Title: Monoterpenes in ripe berries of the grape cultivars Xiangfei and Italia (Vitis vinifera)

Berries of two Muscat-type table grape cultivars grown in the same field were sampled at harvest ripeness (stage EL38), and juice terpenes were measured by headspace solid-phase microextraction GC-MS. Xiangfei has a strong Muscat flavour, while Italia has a moderate one. Terpenes occur in the berry both as free volatiles and as glycoside-bound precursors that release aroma on hydrolysis, and the values here combine the free and bound measurements.

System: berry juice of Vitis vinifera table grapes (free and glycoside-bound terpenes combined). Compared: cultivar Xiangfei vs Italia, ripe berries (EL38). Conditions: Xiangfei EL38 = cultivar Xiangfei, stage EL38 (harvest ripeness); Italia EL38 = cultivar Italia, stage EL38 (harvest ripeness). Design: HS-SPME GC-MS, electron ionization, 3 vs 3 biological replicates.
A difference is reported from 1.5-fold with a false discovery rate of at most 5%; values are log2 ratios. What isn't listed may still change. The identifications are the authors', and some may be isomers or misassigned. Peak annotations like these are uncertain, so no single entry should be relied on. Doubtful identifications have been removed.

Of 25 compounds tested, 11 were higher and none lower in “Xiangfei EL38” than in “Italia EL38”.

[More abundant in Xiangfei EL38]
molecule	log2 ratio
Citronellol	+2.7
Nerol oxide	+2.5
Geranial	+2.4
Nerol	+2.1
cis-Isogeraniol	+2.0
Terpinen-4-ol	+1.8
cis-Citral	+1.7
Geraniol	+1.6
trans-Rose oxide	+1.1
trans-beta-Ocimene	+0.7
cis-beta-Ocimene	+0.7

The compounds higher in Xiangfei are mostly geraniol-related monoterpenes: geraniol, nerol, the citral isomers geranial and neral, citronellol, and the cyclic ethers rose oxide and nerol oxide. Because free and glycoside-bound forms are pooled, a difference here does not show whether it lies in the aroma-active free pool or in the bound precursors.